## Polar metabolites of human whole blood detected by negative-mode HILIC LC-MS

Venous blood from fasted healthy adult volunteers was drawn into heparin tubes and quenched straight away in cold aqueous methanol. Proteins were removed by ultrafiltration, and the polar extract was separated on a zwitterionic HILIC column and measured by Orbitrap mass spectrometry in negative ion mode, which favours acids, sugar phosphates and nucleotides. Whole blood combines plasma with the cells, mostly red blood cells.

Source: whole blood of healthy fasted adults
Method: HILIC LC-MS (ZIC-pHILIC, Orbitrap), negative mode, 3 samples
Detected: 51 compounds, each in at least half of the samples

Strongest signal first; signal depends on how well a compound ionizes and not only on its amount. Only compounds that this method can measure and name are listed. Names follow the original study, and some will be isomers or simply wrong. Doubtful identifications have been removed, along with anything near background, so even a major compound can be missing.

1. Diphosphoglyceric acid
2. Uric acid
3. Glucose
4. 1,5-Anhydroglucitol
5. Taurine
6. Gluconic acid
7. Leucine
8. Fructose 1,6-bisphosphate
9. Isoleucine
10. Chenodeoxycholic acid
11. GTP
12. UDP-glucose
13. Indoxyl sulfate
14. Citric acid
15. Glutamic acid
16. Phosphoglyceric acid
17. Glucose 6-phosphate
18. UDP-N-acetylglucosamine
19. Lysine
20. Fructose 6-phosphate
21. Uracil
22. Malic acid
23. Aspartic acid
24. Uridine
25. myo-Inositol
26. Quinolinic acid
27. Hypoxanthine
28. Citramalic acid
29. 2-Oxoglutaric acid
30. Serine
31. Ornithine
32. UDP-glucuronic acid
33. Phosphoenolpyruvic acid
34. Asparagine
35. GDP
36. UMP
37. 6-Phosphogluconic acid
38. Glyceric acid
39. UTP
40. Glycerol 2-phosphate
41. Quinic acid
42. Sedoheptulose 7-phosphate
43. Pentose phosphate
44. Succinic acid
45. CTP
46. UDP
47. GMP
48. N-Acetylaspartic acid
49. Guanosine
50. CDP
51. cAMP

2,3-Diphosphoglycerate, the red-cell regulator of haemoglobin oxygen affinity, leads the list, and glycolytic intermediates and nucleotide sugars from the cells are also prominent. Urate, glucose, 1,5-anhydroglucitol and taurine are also prominent. Quinic acid and indoxyl sulfate come from diet and gut microbes.